## Untargeted polar metabolites of adolescent mouse stomach (HILIC, positive ion mode)

Stomach tissue came from adolescent mice in a study of H. pylori infection and oral gavage with Alistipes putredinis, a gut bacterium that the authors link to lower H. pylori load. Extracts were separated by hydrophilic-interaction chromatography and measured by Orbitrap mass spectrometry in positive ion mode. All treatment groups are combined to give a general picture of gastric metabolites.

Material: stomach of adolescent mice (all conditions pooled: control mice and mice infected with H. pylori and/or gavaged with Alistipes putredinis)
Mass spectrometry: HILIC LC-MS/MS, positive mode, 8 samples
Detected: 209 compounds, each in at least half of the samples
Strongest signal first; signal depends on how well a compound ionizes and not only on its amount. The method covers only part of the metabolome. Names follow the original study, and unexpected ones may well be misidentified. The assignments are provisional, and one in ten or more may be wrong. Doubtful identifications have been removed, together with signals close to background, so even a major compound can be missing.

| rank | metabolite |
| --- | --- |
| 1 | LPC 16:0 |
| 2 | LPC P-16:0 |
| 3 | Glycerophosphocholine |
| 4 | LPC 18:0 |
| 5 | Carnitine |
| 6 | LPC O-16:0 |
| 7 | CAR 2:0 |
| 8 | PC 16:1_20:3 |
| 9 | LPE 16:0 |
| 10 | LPE 18:0 |
| 11 | PC 16:0_18:1 |
| 12 | LPE 18:1 |
| 13 | Taurine |
| 14 | Arginine |
| 15 | Phosphocholine |
| 16 | PC 38:6 |
| 17 | Betaine |
| 18 | CAR 18:0 |
| 19 | Sphingosine |
| 20 | Histamine |
| 21 | 5-Aminovaleric acid betaine |
| 22 | PC O-16:0/20:4 |
| 23 | Adenosine |
| 24 | CAR 16:0 |
| 25 | Proline |
| 26 | PC 40:6 |
| 27 | Leucine |
| 28 | SM 34:1;O2 |
| 29 | CAR 4:0 |
| 30 | PC 16:0_20:5 |
| 31 | LPC O-18:1 |
| 32 | Adenine |
| 33 | Phenylalanine |
| 34 | CAR 18:1 |
| 35 | Creatinine |
| 36 | PC P-18:0/20:4 |
| 37 | CAR 4:0;OH |
| 38 | LPC 14:0 |
| 39 | CAR 5:0 |
| 40 | LPC 16:1 |
| 41 | Inosine |
| 42 | LPC 18:1 |
| 43 | LPC 20:4 |
| 44 | Valine |
| 45 | LPG 16:0 |
| 46 | PC O-16:0/18:1 |
| 47 | Stearoyl ethanolamide |
| 48 | PC 40:4 |
| 49 | Alanine |
| 50 | LPC 20:0 |
| 51 | PC 16:0_16:0 |
| 52 | PE 18:2_18:2 |
| 53 | SM 36:2;O2 |
| 54 | PC 40:5 |
| 55 | PC 14:0_16:0 |
| 56 | ADMA |
| 57 | CAR 14:0 |
| 58 | Thiamine |
| 59 | CAR 17:0 |
| 60 | CAR 3:0 |
| 61 | Ile-Pro |
| 62 | CAR 20:4 |
| 63 | PS 18:0_18:1 |
| 64 | Methionine |
| 65 | PE 16:0_22:6 |
| 66 | PE 34:2 |
| 67 | NAE 18:2 |
| 68 | Glycerophosphoethanolamine |
| 69 | PC 18:0_18:1 |
| 70 | Leu-His |
| 71 | LPC 22:6 |
| 72 | CAR 6:0 |
| 73 | PE P-18:0/20:4 |
| 74 | Cytidine |
| 75 | N6,N6,N6-Trimethyllysine |
| 76 | CAR 5:0;OH |
| 77 | 1-Methylhistamine |
| 78 | Acetylcholine |
| 79 | DG 18:2_18:2 |
| 80 | Trimethylamine N-oxide |
| 81 | LPC 18:2 |
| 82 | LPS 18:1 |
| 83 | SPB 18:0;O2 |
| 84 | Tauro-beta-muricholic acid |
| 85 | AMP |
| 86 | CAR 4:0;COOH |
| 87 | Tyrosine |
| 88 | CAR 16:0;OH |
| 89 | LPI 18:0 |
| 90 | LPC 20:3 |
| 91 | 5'-Methylthioadenosine |
| 92 | CAR 18:0;OH |
| 93 | Ile-Phe |
| 94 | 1-Methylnicotinamide |
| 95 | Phosphoethanolamine |
| 96 | Ile-Met |
| 97 | CAR 15:0 |
| 98 | LPC 20:1 |
| 99 | 1-Methylimidazoleacetic acid |
| 100 | LPS 16:0 |
| 101 | CAR 18:1;OH |
| 102 | Leu-Ser |
| 103 | Choline |
| 104 | 1-Methylguanine |
| 105 | Citrulline |
| 106 | Guanosine |
| 107 | Arg-Ala |
| 108 | 5-Aminopentanoic acid |
| 109 | Arg-Gly |
| 110 | 1-Methylhistidine |
| 111 | Tryptophan |
| 112 | 4-Guanidinobutanoic acid |
| 113 | 7-Methylguanine |
| 114 | Arg-Glu |
| 115 | Ornithine |
| 116 | Pipecolic acid |
| 117 | Anserine |
| 118 | Threonine |
| 119 | Ile-Ala |
| 120 | CAR 14:0;OH |
| 121 | CAR 14:1 |
| 122 | Pantothenic acid |
| 123 | GABA |
| 124 | Aspartic acid |
| 125 | CDP-choline |
| 126 | Met-Val |
| 127 | Leu-Arg |
| 128 | Arg-Ser |
| 129 | N6-Methyllysine |
| 130 | Lys-Pro |
| 131 | Stachydrine |
| 132 | Arg-Val |
| 133 | Trigonelline |
| 134 | LPI 18:1 |
| 135 | Asn-Arg |
| 136 | N1-Acetylspermidine |
| 137 | Malonylcarnitine |
| 138 | S-Adenosylmethionine |
| 139 | Asparagine |
| 140 | N1-Methyl-2-pyridone-5-carboxamide |
| 141 | N8-Acetylspermidine |
| 142 | Guanine |
| 143 | Serine |
| 144 | Lysine |
| 145 | Urocanic acid |
| 146 | CAR 12:0;OH |
| 147 | Lys-Ala |
| 148 | CAR 10:0;OH |
| 149 | 5-Methylcytosine |
| 150 | Lys-Leu |
| 151 | Lys-Val |
| 152 | CAR 8:0 |
| 153 | Serotonin |
| 154 | CMP |
| 155 | Gly-Leu |
| 156 | Glucose 1-phosphate |
| 157 | Fructose |
| 158 | Taurochenodeoxycholic acid |
| 159 | 1-Methylhypoxanthine |
| 160 | His-Glu |
| 161 | LPE 14:0 |
| 162 | GMP |
| 163 | Ala-Ile |
| 164 | N-Acetylhistidine |
| 165 | Cysteine-glutathione disulfide |
| 166 | Arg-Asn |
| 167 | Pro-Hyp |
| 168 | Thiamine monophosphate |
| 169 | Carnosine |
| 170 | Met-Phe |
| 171 | Gln-Lys |
| 172 | Glu-Lys |
| 173 | Leu-Lys |
| 174 | Phosphate |
| 175 | Arg-Thr |
| 176 | Imidazoleacetic acid |
| 177 | Leu-Asn |
| 178 | CAR 5:1 |
| 179 | Uridine |
| 180 | N-Acetylcadaverine |
| 181 | Asp-Leu |
| 182 | Gln-Met |
| 183 | Guanidoacetic acid |
| 184 | Arg-Asp |
| 185 | Arg-Phe |
| 186 | Hypotaurine |
| 187 | Argininosuccinic acid |
| 188 | ADP-ribose |
| 189 | N1,N8-Diacetylspermidine |
| 190 | UDP |
| 191 | Gln-Asp |
| 192 | Ala-Thr |
| 193 | 2-Dimethylamino-6-hydroxypurine |
| 194 | Lys-Asn |
| 195 | His-Ala |
| 196 | 1-Methyladenine |
| 197 | gamma-Glu-Phe |
| 198 | His-Ser |
| 199 | CDP-ethanolamine |
| 200 | His-Gly |
| 201 | Gly-Glu |
| 202 | Asp-Phe |
| 203 | Arg-Tyr |
| 204 | Asp-Glu |
| 205 | Maltose |
| 206 | Met-Thr |
| 207 | N-Acetylputrescine |
| 208 | Phe-Arg |
| 209 | Met-Ala |

Lysophosphatidylcholines, with LPC 16:0 on top, along with glycerophosphocholine and carnitine with acetylcarnitine, dominate the list. This fits membrane phospholipid turnover and fatty acid transport in the tissue. Histamine ranks fairly high, as expected for a stomach, where enterochromaffin-like cells store it to drive acid secretion.